Proanthocyanidin

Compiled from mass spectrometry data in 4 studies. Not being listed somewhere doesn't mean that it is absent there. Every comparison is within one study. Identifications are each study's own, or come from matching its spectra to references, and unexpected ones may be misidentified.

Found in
  leaf (Camellia sinensis); 1 study
  leaf (Ginkgo biloba); 1 study
  phloem (Populus tremula); 1 study
  xylem fibers (Populus tremula); 1 study
  xylem ray cells (Populus tremula); 1 study

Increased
  developing grains of Sorghum bicolor 32 days after flowering | glutinous cultivar GJH1 vs non-glutinous cultivar BTx623 | quantified only in GJH1 glutinous (n=3)

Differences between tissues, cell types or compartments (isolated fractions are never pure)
  Populus tremula | ray cells vs fibre cells | 9.4x lower (n=4)